# Phe-Ile

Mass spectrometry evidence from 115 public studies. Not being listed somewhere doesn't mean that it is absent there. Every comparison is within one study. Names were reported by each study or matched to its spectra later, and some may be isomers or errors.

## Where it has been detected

• feces (Mus musculus) — 15 studies
• feces (Homo sapiens) — 11 studies
• colon contents (Mus musculus) — 6 studies
• saliva (Homo sapiens) — 4 studies
• blood serum (Homo sapiens) — 4 studies
• leaf (Arabidopsis thaliana) — 3 studies
• cecal contents (Mus musculus) — 3 studies
• leaf (Arabidopsis thaliana with Pseudomonas syringae) — 2 studies
• intestinal contents (Larimichthys crocea) — 2 studies
• liver (Mus musculus) — 2 studies
• blood serum (Mus musculus) — 2 studies
• cecal contents (Rattus norvegicus) — 2 studies
• feces (Rattus norvegicus) — 2 studies
• intestinal contents (Acrossocheilus fasciatus) — 1 study
• salivary gland (Aedes aegypti) — 1 study
• cultured cells (Alexandrium pacificum) — 1 study
• feces (Andrias davidianus) — 1 study
• hindgut (Apis mellifera) — 1 study
• abdomen (Apis mellifera) — 1 study
• leaf (Arabidopsis thaliana with Botrytis cinerea) — 1 study
• whole plant (Arabidopsis thaliana) — 1 study
• fruiting body (Auricularia heimuer) — 1 study
• rumen fluid (Bos taurus) — 1 study
• pericarp (Capsicum annuum) — 1 study
• seed (Capsicum annuum) — 1 study
• placenta (Capsicum annuum) — 1 study
• calyx (Capsicum annuum) — 1 study
• fruit stalk (Capsicum annuum) — 1 study
• seed (Chenopodium album) — 1 study
• seed (Chenopodium formosanum) — 1 study
• seed (Chenopodium quinoa) — 1 study
• pistil (Clematis) — 1 study
• intestine (Ctenopharyngodon idella) — 1 study
• root (Cucurbita pepo) — 1 study
• intestine (Danio rerio) — 1 study
• biofilm (Enterococcus faecalis) — 1 study
• cecal contents (Gallus gallus) — 1 study
• jejunal contents (Gallus gallus) — 1 study
• leaf (Ginkgo biloba) — 1 study
• cultured cells (Hannaella zeae) — 1 study
• vagina (Homo sapiens) — 1 study
• bronchoalveolar lavage fluid (Homo sapiens) — 1 study
• diabetic foot ulcer (Homo sapiens with Staphylococcus aureus) — 1 study
• blood plasma (Homo sapiens) — 1 study
• cultured cells (Klebsiella pneumoniae) — 1 study
• intestinal contents (Micropterus salmoides) — 1 study
• intestinal contents (Mus musculus) — 1 study
• cecal contents (Mus musculus with Clostridioides difficile) — 1 study
• hematopoietic stem cells (Mus musculus) — 1 study
• heart (Mus musculus) — 1 study
• heart left ventricle (Mus musculus) — 1 study
• feces (Mus musculus with Rhizopus microsporus) — 1 study
• hepatocellular carcinoma (Mus musculus) — 1 study
• colon (Mus musculus) — 1 study
• brain (Mus musculus) — 1 study
• colonic contents (Mus musculus) — 1 study
• hippocampus (Mus musculus) — 1 study
• leaf (Nicotiana tabacum) — 1 study
• root (Nicotiana tabacum) — 1 study
• longissimus dorsi muscle (Oryctolagus cuniculus) — 1 study
• leaf (Plantago lanceolata) — 1 study
• blood serum (Rattus norvegicus) — 1 study
• feces (Rhinolophus ferrumequinum) — 1 study
• liver (Silurus meridionalis) — 1 study
• intestinal contents (Siniperca chuatsi) — 1 study
• fruit (Solanum lycopersicum) — 1 study
• cervix (Sus scrofa) — 1 study
• colon contents (Sus scrofa) — 1 study
• leaf (Zea mays) — 1 study
• fermented mung bean sour liquid (microbial community with Vigna radiata) — 1 study
• forest soil (microbial community) — 1 study
• stinky tofu brine (microbial community with Glycine max) — 1 study

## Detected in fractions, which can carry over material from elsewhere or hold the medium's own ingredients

• cultured cells, culture medium (Akkermansia muciniphila) — 1 study
• root exudate, root exudates (Arabidopsis thaliana) — 1 study
• flower, culture medium (Dendrobium officinale) — 1 study
• cultured cells, culture medium (Enterococcus faecium) — 1 study
• cultured cells, culture medium (Lacticaseibacillus rhamnosus) — 1 study
• cultured cells, culture medium (Limosilactobacillus fermentum) — 1 study
• root, root exudates (Musa acuminata) — 1 study
• cultured cells, culture medium (Rhizopus microsporus) — 1 study

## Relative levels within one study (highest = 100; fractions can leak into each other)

• Capsicum annuum: seed 100, placenta 89, pericarp 36, fruit stalk 18, down to calyx 13

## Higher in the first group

• mung bean sour liquid, a traditionally fermented food; 6 h vs 1 h of fermentation: 5.8-fold (n=6)
• mung bean sour liquid, a traditionally fermented food; 12 h vs 1 h of fermentation: 11-fold (n=6)
• mung bean sour liquid, a traditionally fermented food; 24 h vs 1 h of fermentation: 31-fold (n=6)
• leaves of 5-6-week-old Arabidopsis thaliana plants; ino80 mutant vs wild type, 0 h after inoculation: 1.7-fold (n=6)
• leaves of 5-6-week-old Arabidopsis thaliana plants; ino80 mutant vs wild type, 6 h after Botrytis cinerea inoculation: 1.8-fold (n=6)
• leaves of 5-6-week-old Arabidopsis thaliana plants; ino80 mutant vs wild type, 12 h after Botrytis cinerea inoculation: 1.5-fold (n=6)
• leaves of Zea mays B73 seedlings; 48 h re-watering vs 96 h PEG-6000 osmotic stress: 2.3-fold (n=3)
• leaves of 5-week-old Arabidopsis thaliana plants (Col-0 background); P. syringae DC3000 vs mock (72 h), med16 mutant: 2.5-fold (n=4)
• leaves of 5-week-old Arabidopsis thaliana plants (Col-0 background); med16 mutant vs wild type, both 72 h after P. syringae infection: 3-fold (n=4)
• leaves of 5-week-old Arabidopsis thaliana plants (Col-0 background); med18 mutant vs wild type, both 72 h after P. syringae infection: 2.1-fold (n=4)
• Changsha stinky tofu fermentation brine; 15 days vs 0 days of fermentation: 4.7-fold (n=6)
• Changsha stinky tofu fermentation brine; 30 days vs 0 days of fermentation: 3.5-fold (n=6)
• Changsha stinky tofu fermentation brine; 45 days vs 0 days of fermentation: 30-fold (n=6)
• Changsha stinky tofu fermentation brine; 60 days vs 0 days of fermentation: 26-fold (n=6)

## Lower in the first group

• feces of mice; antibiotic treatment vs none, both PRV-infected (2 dpi): 2.4-fold (n=4)
• left ventricular myocardium of male C57BL/6J mice; myocardial ischemia-reperfusion (infarct border zone) vs sham: 1.7-fold (n=8)
• liver of young male C57BL/6J mice; 30% inulin fiber diet vs regular diet: 1.9-fold (n=5)
• liver of young male C57BL/6J mice; modified 30% inulin fiber diet vs regular diet: 1.8-fold (n=5)

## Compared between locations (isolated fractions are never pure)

• Capsicum annuum; calyx vs pericarp: 2.2-fold lower (n=3)
• Capsicum annuum; placenta vs pericarp: 2.6-fold higher (n=3)
• Capsicum annuum; seed vs pericarp: 2.9-fold higher (n=3)